== Quinaldic acid ==

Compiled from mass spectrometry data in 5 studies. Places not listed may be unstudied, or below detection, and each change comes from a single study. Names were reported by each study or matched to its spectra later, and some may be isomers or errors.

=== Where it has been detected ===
* cecal contents (Gallus gallus)	1 study
* urine (Homo sapiens)	1 study
* feces (Homo sapiens)	1 study
* feces (Mus musculus)	1 study
* gut contents (Mus musculus)	1 study